== Lipid composition of the neonatal mouse brain at postnatal day 1 ==

Lipids were extracted from one perfused brain hemisphere of newborn wild-type C57BL/6J mice, separated by reverse-phase liquid chromatography and identified by high-resolution mass spectrometry with MS/MS library matching. The developing brain is rich in membrane phospholipids, including ethanolamine plasmalogens and species carrying polyunsaturated fatty acids such as docosahexaenoic (22:6) and arachidonic (20:4) acid.

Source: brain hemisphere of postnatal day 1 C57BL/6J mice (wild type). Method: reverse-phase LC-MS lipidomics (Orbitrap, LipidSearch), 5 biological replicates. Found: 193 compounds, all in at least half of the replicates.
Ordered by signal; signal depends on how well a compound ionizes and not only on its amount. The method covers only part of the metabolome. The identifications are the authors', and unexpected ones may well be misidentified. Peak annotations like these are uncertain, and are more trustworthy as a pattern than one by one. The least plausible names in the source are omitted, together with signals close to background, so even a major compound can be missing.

PC 34:1; PC 32:0; PC 32:1; PC 18:0_18:1; PE 18:0_20:4; PC 14:0_18:1; PC 34:0; PC 16:0_18:2; PE P-18:0_22:6; PC 38:4; PC 16:0_20:4; PE 18:0_18:1; PE P-16:0_22:6; PC 36:2; PC O-34:1; PC 40:7; PS 18:0_22:6; PC 18:1_18:1.
PC 38:6; PC 38:5; PE 16:0_18:1; PC 36:3; PE 18:0_22:6; PC 40:6; PE P-18:0_20:4; PE 16:0_22:6; PE P-16:0_20:4; PC 34:2; PC 36:5; PE 18:0_22:4; PE P-18:0_22:4; PE P-18:1_16:0; SM 42:2;O2; PE P-18:1_20:3; PE 18:1_20:4; PE 16:0_20:4.
PE 18:0_20:3; Cer 18:1;O2/18:0; PE P-18:1_22:6; PE 18:0_22:5; PI 18:0_20:4; PC 18:0_20:3; PS 18:0_20:4; PC O-32:0; PE P-18:1_20:4; PE 16:0_22:5; PE 18:1_22:6; PE P-18:1_22:4; PE 18:1_18:1; PE P-18:0_22:5; PE P-18:0_18:1; PE P-16:0_22:5; DG 18:0_20:4; TG 16:0_16:0_18:1.
TG 16:0_18:1_22:6; SM 42:1;O2; PC O-32:1; PC 18:0_22:5; PI 18:1_20:4; TG 16:0_16:1_18:1; TG 16:0_16:0_22:6; SM 34:1;O2; TG 16:0_18:1_18:1; PC O-34:0; SM 40:1;O2; PS 18:0_22:4; TG 16:0_18:0_18:1; PE P-18:1_18:1; Cer 18:1;O2/24:1; TG 16:0_16:0_16:1; TG 16:0_16:0_16:0; PE P-18:0_16:0.
PE 16:0_18:0; TG 16:0_16:1_22:6; PS 16:0_22:6; PC 40:4; PS 18:0_18:1; PE 16:0_22:4; PS 16:0_18:1; TG 16:1_18:1_18:1; PS 18:1_22:6; SM 38:1;O2; LPC 16:0; TG 16:0_16:0_18:0; TG 16:1_18:1_18:2; PC 36:4; TG 18:0_18:1_20:4; PC O-34:2; PE 18:1_22:5; PI 16:0_20:4.
PE 16:0_16:1; HexCer 18:1;O2/18:0; PE P-18:1_22:5; PC O-38:5; Coenzyme Q9; PE P-16:0_16:0; TG 16:0_18:0_18:0; PE 22:6_22:6; PE P-16:0_20:3; PE P-18:0_20:3; TG 18:1_18:1_22:6; PE 16:0_16:0; SPH 18:0;O2; PS 18:0_22:5; PE 16:0_20:3; PG 16:0_18:1; DG 16:0_18:0; PS 18:1_18:1.
PC O-18:1_18:1; PE 18:1_18:2; Cer 18:1;O2/16:0; DG 16:0_18:1; TG 16:0_22:6_22:6; LPC 18:0; PC O-36:1; Cer 18:1;O2/24:0; TG 16:0_20:4_22:6; DG 16:0_22:6; PE 18:0p_20:1; SM 40:2;O2; Cer 18:1;O2/22:0; TG 14:0_16:0_16:0; DG 18:0_22:6; TG 14:0_16:0_16:1; PC O-38:6; PS 18:0_20:3.
Cer 18:1;O2/20:0; DG 18:0_18:0; LPC 18:1; PS 16:0_20:4; PE 20:4_22:6; PC O-38:4; LPE 18:0; PE 20:4_20:4; LPC 14:0; PS 18:1_20:4; DG 16:0_16:0; PI 18:0_20:3; HexCer 18:1;O2/24:0; HexCer 18:1;O2/22:0; PS 16:0_22:5; PC O-16:0_18:1; CAR 18:1; Cer 18:0;O2/18:0.
HexCer 18:1;O2/24:1; PE P-18:1_18:2; DG 16:0_20:4; TG 16:0_18:0_22:6; PI 16:0_20:3; SM 36:1;O2; CAR 16:0; DG 18:1_18:1; PC 18:0_22:4; HexCer 18:1;O2/20:0; LPE 16:0; HexCer 18:1;O2/16:0; CAR 18:0; LPC 16:1; PI 16:0_22:6; LPE 22:6; DG 18:0_18:1; PI 18:0_22:6.
Cholesterol; DG 16:0_18:2; HexCer 18:1;O2/18:0;O; PE 18:0_18:0; LPE 18:1; PE 34:2; PE P-16:0_16:1; CAR 14:0; Cer 42:2;O2; PG 18:0_18:1; LPC 20:4; Sphingosine; TG 16:0_18:0_20:4; PE O-36:6; HexCer 18:1;O2/24:0;O; LPC 22:6; GM1 36:1;O2; PI 18:0_22:5.
CAR 18:2; LPI 18:0; PC O-16:0_18:0; LPC O-16:0; LPE 16:1; SHexCer 18:1;O2/16:0; LPS 22:6; LPC O-18:1; LPC 18:2; LPC 22:4; MG 16:0; LPC 20:3; LPC 22:5.

Phosphatidylcholines lead the list, followed by a large set of phosphatidylethanolamines, many of them plasmalogens (P-) carrying 22:6 or 20:4 chains, a pattern typical of neural membranes. Phosphatidylserine with 18:0_22:6 is also prominent. Signal intensity depends on how well each class ionizes, so ranks are only comparable within a lipid class, and cholesterol in particular ionizes poorly.